Title: Amino acids and related metabolites in bovine mammary epithelial cells deprived of essential amino acids

Primary mammary epithelial cells from dairy cows were serum-starved overnight and then kept for 6 hours in DMEM-F12 lacking all ten essential amino acids. Cell extracts were measured by targeted LC-MS/MS for amino acids and related small amines. The cells cannot make essential amino acids, so any intracellular pool of them comes from what remains or from breakdown of cellular protein.

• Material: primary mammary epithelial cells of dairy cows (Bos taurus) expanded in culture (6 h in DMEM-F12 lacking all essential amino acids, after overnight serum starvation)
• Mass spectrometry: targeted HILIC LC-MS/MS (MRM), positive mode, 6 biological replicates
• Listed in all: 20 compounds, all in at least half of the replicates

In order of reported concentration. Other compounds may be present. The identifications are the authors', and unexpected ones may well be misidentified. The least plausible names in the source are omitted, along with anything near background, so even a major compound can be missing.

• Choline
• Glutamine
• Glutamic acid
• Aspartic acid
• Glycine
• Serine
• Alanine or Sarcosine
• Asparagine
• Tyrosine
• Proline
• Threonine
• Arginine
• Methionine | detected in 5 of 6
• Lysine | detected in 3 of 6
• Valine
• Leucine
• Isoleucine
• Phenylalanine
• Creatine
• Creatinine

Choline and the non-essential amino acids glutamine, glutamate, aspartate, glycine and serine lead the list, and choline is an ingredient of the medium. Essential amino acids such as lysine, valine, leucine, isoleucine and phenylalanine are still detected at low levels, likely from protein turnover or carry-over from earlier culture.